== Dicaffeoylquinic acid ==

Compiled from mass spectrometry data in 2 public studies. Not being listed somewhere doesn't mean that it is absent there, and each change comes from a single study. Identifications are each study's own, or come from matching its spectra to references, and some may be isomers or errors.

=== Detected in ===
plant-based burger (Cicer arietinum with Beta vulgaris with Daucus carota with Allium cepa with Allium sativum with Avena sativa with Manihot esculenta) — 1 study

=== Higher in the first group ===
fresh-cut leaf midribs of iceberg lettuce (Lactuca sativa) | 5 days of storage at 7 °C vs just after cutting, fast-browning cultivar | 14-fold (n=5)
fresh-cut leaf midribs of iceberg lettuce (Lactuca sativa) | 5 days of storage at 7 °C vs just after cutting, slow-browning cultivar | 19-fold (n=4)